== 1-O-Sinapoyl-beta-D-glucose ==

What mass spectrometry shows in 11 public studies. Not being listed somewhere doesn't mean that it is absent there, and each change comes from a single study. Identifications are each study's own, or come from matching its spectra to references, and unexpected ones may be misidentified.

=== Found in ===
* leaf (Arabidopsis thaliana) | 2 studies
* leaf (Arabidopsis thaliana with Botrytis cinerea) | 1 study
* whole plant (Arabidopsis thaliana) | 1 study
* leaf (Arabidopsis thaliana with Pseudomonas syringae) | 1 study
* rosette (Arabidopsis thaliana) | 1 study
* leaf (Camelina sativa) | 1 study
* shoot apical meristem (Carica papaya) | 1 study
* root (Cucurbita pepo) | 1 study
* shoot (Lavandula angustifolia) | 1 study
* root (Nicotiana tabacum) | 1 study
* seed (Oryza sativa) | 1 study
* flower (Salix songarica) | 1 study
* leaf (Salix songarica) | 1 study

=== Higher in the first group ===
* ino80 mutant vs wild type, 0 h after inoculation [leaves of 5-6-week-old Arabidopsis thaliana plants]: 1.7-fold (n=6)
* ino80 mutant vs wild type, 6 h after Botrytis cinerea inoculation [leaves of 5-6-week-old Arabidopsis thaliana plants]: 1.9-fold (n=6)
* ino80 mutant vs wild type, 12 h after Botrytis cinerea inoculation [leaves of 5-6-week-old Arabidopsis thaliana plants]: 1.5-fold (n=6)
* drought (15–20% soil water content) vs well-watered, same accessions [leaves of young glasshouse-grown Camelina sativa plants from a diversity panel of accessions]: 2.1-fold (n=34)
* high light vs control light, 24 h [leaf rosettes of soil-grown Arabidopsis thaliana Columbia plants]: 5.9-fold (n=3)
* high light vs control light, 48 h [leaf rosettes of soil-grown Arabidopsis thaliana Columbia plants]: 5.7-fold (n=3)

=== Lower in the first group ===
* 14 vs 7 days after flowering, cv. 9311 [developing grains of Oryza sativa indica cv. 9311]: 2.9-fold (n=4)
* 14 vs 7 days after flowering, cv. Nipponbare [developing grains of Oryza sativa japonica cv. Nipponbare]: 1.5-fold (n=3)
* 42 vs 28 days after flowering, cv. Nipponbare [developing grains of Oryza sativa japonica cv. Nipponbare]: 4.1-fold (n=4)
* 14 vs 7 days after flowering, cv. Qingfengai [developing grains of Oryza sativa indica cv. Qingfengai]: 2.4-fold (n=4); this study has 2 more such comparisons